# Time course of anionic metabolites in fission yeast during the first hour of nitrogen starvation

Wild-type Schizosaccharomyces pombe cells growing in EMM2 minimal medium were moved by filtration into the same medium lacking ammonium chloride, their only nitrogen source. Samples were taken before the shift and 15, 30 and 60 minutes after it, ahead of the two divisions and G0 arrest that nitrogen starvation triggers over the following hours. Metabolites were measured by negative-ion HILIC LC-MS.

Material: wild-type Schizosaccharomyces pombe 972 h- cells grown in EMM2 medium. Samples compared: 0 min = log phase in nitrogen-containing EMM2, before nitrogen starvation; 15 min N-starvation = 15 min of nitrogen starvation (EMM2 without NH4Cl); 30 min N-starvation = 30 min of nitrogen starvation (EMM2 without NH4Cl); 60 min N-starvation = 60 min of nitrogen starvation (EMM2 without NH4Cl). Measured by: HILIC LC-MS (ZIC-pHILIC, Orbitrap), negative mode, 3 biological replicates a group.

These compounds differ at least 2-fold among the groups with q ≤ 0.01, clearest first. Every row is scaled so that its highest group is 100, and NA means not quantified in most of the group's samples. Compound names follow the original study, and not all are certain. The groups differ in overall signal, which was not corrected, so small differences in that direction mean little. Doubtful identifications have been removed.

Trehalose | 0 min = 1, 15 min N-starvation = 13, 30 min N-starvation = 44, 60 min N-starvation = 100
2-Oxoglutaric acid | 0 min = 3, 15 min N-starvation = 49, 30 min N-starvation = 100, 60 min N-starvation = 84
Succinic acid | 0 min = 7, 15 min N-starvation = 54, 30 min N-starvation = 83, 60 min N-starvation = 100
UDP-N-acetylglucosamine | 0 min = 14, 15 min N-starvation = 48, 30 min N-starvation = 52, 60 min N-starvation = 100
CTP | 0 min = 24, 15 min N-starvation = 53, 30 min N-starvation = 73, 60 min N-starvation = 100
UMP | 0 min = 27, 15 min N-starvation = 99, 30 min N-starvation = 83, 60 min N-starvation = 100
Arabitol | 0 min = 21, 15 min N-starvation = 100, 30 min N-starvation = 82, 60 min N-starvation = 74
UDP-glucose | 0 min = 62, 15 min N-starvation = 100, 30 min N-starvation = 67, 60 min N-starvation = 34
CDP | 0 min = 27, 15 min N-starvation = 32, 30 min N-starvation = 100, 60 min N-starvation = 99
UDP | 0 min = 79, 15 min N-starvation = 100, 30 min N-starvation = 85, 60 min N-starvation = 31
Ornithine | 0 min = 38, 15 min N-starvation = 67, 30 min N-starvation = 100, 60 min N-starvation = 38
UTP | 0 min = 34, 15 min N-starvation = 52, 30 min N-starvation = 71, 60 min N-starvation = 100
Malic acid | 0 min = 48, 15 min N-starvation = 100, 30 min N-starvation = 74, 60 min N-starvation = 34
Xanthosine | 0 min = 100, 15 min N-starvation = 83, 30 min N-starvation = 51, 60 min N-starvation = 47

Trehalose and succinate climb steadily, and trehalose reaches its highest level only at 60 minutes. 2-Oxoglutarate rises steeply to a peak at 30 minutes. UDP-N-acetylglucosamine, CTP and UTP also peak at 60 minutes. Xanthosine declines over the hour.